**N,N-Dimethylalanine**

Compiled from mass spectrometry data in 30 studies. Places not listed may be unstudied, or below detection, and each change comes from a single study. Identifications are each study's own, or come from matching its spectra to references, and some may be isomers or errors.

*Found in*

• blood plasma (Homo sapiens) | 8 studies
• blood serum (Homo sapiens) | 5 studies
• blood serum (Mus musculus) | 5 studies
• feces (Homo sapiens) | 3 studies
• urine (Homo sapiens) | 2 studies
• breast milk (Homo sapiens) | 2 studies
• seed (Amaranthus hypochondriacus) | 1 study
• colostrum (Homo sapiens) | 1 study
• patient-derived xenograft tumor (Homo sapiens with Mus musculus) | 1 study
• breast tumor (Homo sapiens) | 1 study
• pancreas (Homo sapiens) | 1 study
• cecal contents (Mus musculus) | 1 study
• gastrocnemius muscle (Mus musculus) | 1 study
• blood plasma (Mus musculus) | 1 study
• liver (Mus musculus) | 1 study
• skeletal muscle (Mus musculus) | 1 study
• fetal serum (Mus musculus) | 1 study
• quadriceps muscle (Mus musculus) | 1 study
• striatum (Mus musculus) | 1 study
• feces (Mus musculus) | 1 study
• cecal content (Rattus norvegicus) | 1 study
• blood serum (Rattus norvegicus) | 1 study
• blood serum (Sus scrofa) | 1 study

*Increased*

• blood plasma of male BALB/c mice with experimental autoimmune myocarditis | metformin vs vehicle, day 14 of experimental autoimmune myocarditis | 2.5× (n=6)

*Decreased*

• blood serum of 87-week-old female C57BL/6J mice | 8 h time-restricted feeding (fasted overnight) vs ad libitum feeding (not fasted) | 2.2× (n=7)
• feces of female C57BL/6J mice | antibiotic treatment vs untreated | quantified only in control (n=8)